## Root metabolite levels in two wild soybean (Glycine soja) ecotypes under control and low potassium

Potassium deficiency in soils limits crop growth. Two ecotypes of wild soybean (Glycine soja) were compared: a common type and a type from barren soils that is considered tolerant of low potassium. Plants of each were grown with a normal or a low potassium supply for two weeks. Their roots were then profiled by gas chromatography–mass spectrometry after methoximation and silylation.

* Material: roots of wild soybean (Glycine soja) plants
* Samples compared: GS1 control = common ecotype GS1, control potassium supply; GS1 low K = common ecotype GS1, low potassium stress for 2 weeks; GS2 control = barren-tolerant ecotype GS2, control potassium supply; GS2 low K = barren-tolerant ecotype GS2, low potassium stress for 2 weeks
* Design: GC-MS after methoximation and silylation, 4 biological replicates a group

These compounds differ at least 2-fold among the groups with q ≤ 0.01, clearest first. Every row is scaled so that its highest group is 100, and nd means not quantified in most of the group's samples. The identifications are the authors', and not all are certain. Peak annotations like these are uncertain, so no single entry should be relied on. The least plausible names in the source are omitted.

| Name | GS1 control | GS1 low K | GS2 control | GS2 low K |
| --- | --- | --- | --- | --- |
| Malonic acid | 4 | 4 | 100 | 16 |
| Proline | 21 | 28 | 72 | 100 |
| beta-Alanine | 29 | 29 | 100 | 63 |
| Inosine | 19 | 33 | 38 | 100 |
| myo-Inositol | 77 | 60 | 100 | 37 |
| Sucrose | 100 | 92 | 44 | 47 |
| 6-Phosphogluconic acid | 32 | 32 | 75 | 100 |
| Malic acid | 58 | 30 | 48 | 100 |
| Glucose 6-phosphate | 35 | 30 | 79 | 100 |
| Citric acid | 95 | 26 | 100 | 86 |
| Trehalose | 100 | 51 | 66 | 44 |
| Succinic acid | 100 | 48 | 71 | 82 |
| Isoleucine | 33 | 100 | 96 | 62 |
| Cysteine | 34 | 87 | 100 | 98 |
| Fumaric acid | 97 | 47 | 77 | 100 |
| Alanine | 65 | 51 | 100 | 46 |

Malonic acid stands out, being far higher in the barren-tolerant ecotype under control conditions than in any other group. Proline rises under low potassium in both ecotypes and is highest in the tolerant ecotype under stress. Citric acid falls sharply in the common ecotype under low potassium but changes little in the tolerant one, and sucrose is higher in the common ecotype under both treatments.